## 5-Fluorouracil versus DMSO vehicle in human Hep-G2 cells: reversed-phase metabolites (negative mode)

Hep-G2 human hepatoblastoma cells were exposed for 2 h to 1 mM 5-fluorouracil or to the DMSO vehicle. In cells 5-fluorouracil is converted to fluorodeoxyuridine monophosphate, which inhibits thymidylate synthase, the enzyme that methylates dUMP to dTMP. Metabolites were measured by reversed-phase LC-MS in negative ion mode.

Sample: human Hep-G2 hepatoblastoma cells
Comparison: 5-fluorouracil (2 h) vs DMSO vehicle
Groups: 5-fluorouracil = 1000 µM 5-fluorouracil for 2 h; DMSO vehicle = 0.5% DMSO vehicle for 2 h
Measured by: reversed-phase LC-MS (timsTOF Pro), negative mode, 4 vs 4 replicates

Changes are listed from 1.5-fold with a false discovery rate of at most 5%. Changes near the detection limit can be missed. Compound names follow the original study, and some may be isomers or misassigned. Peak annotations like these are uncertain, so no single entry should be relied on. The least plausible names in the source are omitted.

Of 36 compounds tested, 1 was higher and none lower in “5-fluorouracil” than in “DMSO vehicle”.

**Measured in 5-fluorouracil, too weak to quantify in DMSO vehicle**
name	replicates_detected
dUMP	4/4

dUMP, the substrate of thymidylate synthase, is detected only in treated cells.